**LPE 17:1**

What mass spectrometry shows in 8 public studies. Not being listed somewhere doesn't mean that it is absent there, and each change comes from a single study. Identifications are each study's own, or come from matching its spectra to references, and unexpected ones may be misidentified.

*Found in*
cultured cells (Escherichia coli) [2 studies]
young adult (Caenorhabditis elegans) [1 study]
blood plasma (Homo sapiens) [1 study]
cultured cells (Proteus mirabilis) [1 study]
cultured cells (Salmonella enterica) [1 study]
enrichment culture (microbial community) [1 study]
agricultural soil (microbial community) [1 study]